**Metabolites annotated in Streptomyces coelicolor M145 mycelium by positive-mode LC-MS**

Streptomyces coelicolor M145, a model antibiotic-producing actinomycete, was grown for 48 h in fermentation medium. The mycelium was then extracted for untargeted LC-MS/MS in positive ion mode. The samples came from the wild type and from a strain overexpressing accA, the alpha subunit of acyl-CoA carboxylase, which supplies malonyl- and methylmalonyl-CoA for fatty acid and polyketide synthesis. The list gives the names annotated across all samples together, without amounts.

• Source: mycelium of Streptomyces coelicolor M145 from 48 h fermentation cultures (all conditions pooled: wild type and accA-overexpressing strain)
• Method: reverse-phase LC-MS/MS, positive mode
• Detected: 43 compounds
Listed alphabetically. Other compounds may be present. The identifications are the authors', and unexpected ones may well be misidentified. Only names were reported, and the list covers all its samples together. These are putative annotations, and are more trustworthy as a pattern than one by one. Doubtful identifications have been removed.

• 7,8-Diaminononanoic acid
• Ala-Ala
• Ala-Leu
• Asn-Leu
• Asp-Ile
• Asp-Phe
• Asp-Val
• Betaine
• Biotin
• Coproporphyrin I
• Cyclo(Leu-Phe)
• Ergothioneine
• Ferrioxamine B
• Ferrioxamine E
• gamma-Glu-Cys
• Glu-Pro
• Gly-Leu
• Gly-Phe
• Gly-Tyr
• Hypoxanthine
• Leu-Glu
• Leu-Pro
• Lys-Leu
• N-Acetylglutamic acid
• N-Acetylmuramic acid
• NAD+
• NAOrn 15:0/14:0
• NAOrn 15:0/15:0
• NAOrn 15:0/16:0
• NAOrn 15:0/17:0
• Phe-Asp
• Phe-Pro
• Phe-Thr
• Pyridoxal
• Ser-Phe
• Thr-Leu
• Thr-Pro
• Thymine
• Trp-Ile
• Tyr-Arg
• Undecylprodigiosin
• Val-Ala
• Val-Ile

Several annotations are known products of this organism. These include the red prodiginine pigment undecylprodigiosin, the siderophores ferrioxamine B and E, and a series of N-acyl ornithine lipids with 14- to 17-carbon chains, including the odd-numbered chains typical of Streptomyces membranes. Ergothioneine, biotin and its biosynthetic intermediate 7,8-diaminononanoic acid, and many dipeptides were also annotated. Individual names from untargeted annotation remain tentative.